TG 16:1_16:1_18:2

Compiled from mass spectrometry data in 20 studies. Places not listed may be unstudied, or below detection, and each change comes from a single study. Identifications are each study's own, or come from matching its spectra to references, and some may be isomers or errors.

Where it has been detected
  liver (Mus musculus): 3 studies
  heart (Mus musculus): 3 studies
  embryo (Anopheles gambiae): 1 study
  BmN cells (Bombyx mori): 1 study
  whole adult (Drosophila melanogaster): 1 study
  blood plasma (Homo sapiens): 1 study
  PANC-1 cells (Homo sapiens): 1 study
  skin wound (Mus musculus): 1 study
  blood plasma (Mus musculus): 1 study
  skin (Mus musculus): 1 study
  testis (Mus musculus): 1 study
  backfat (Sus scrofa): 1 study
  liver (Sus scrofa): 1 study
  larva (Tenebrio molitor): 1 study
  larva (Thitarodes xiaojinensis): 1 study
  larva (Thitarodes xiaojinensis with Ophiocordyceps sinensis): 1 study

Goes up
  30% DDGS diet vs control diet, in backfat of finishing pigs: 1.8× (n=6)
  ferrostatin-1 plus IKE vs IKE alone (24 h), in human SU-DHL-6 diffuse large B cell lymphoma cells: 1.9× (n=3)

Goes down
  500 nM IKE vs DMSO (24 h), in human SU-DHL-6 diffuse large B cell lymphoma cells: 1.5× (n=3)
  1 µM IKE vs DMSO (24 h), in human SU-DHL-6 diffuse large B cell lymphoma cells: 1.7× (n=3)